MLCL 58:8

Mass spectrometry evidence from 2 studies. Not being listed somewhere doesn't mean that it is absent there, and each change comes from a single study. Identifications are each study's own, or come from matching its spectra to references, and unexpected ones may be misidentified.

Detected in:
• gastrocnemius muscle (Mus musculus) | 1 study
• heart (Mus musculus) | 1 study

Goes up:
• Taz knockout vs wild type, both on control chow [heart of mice]: 3.9-fold (n=6)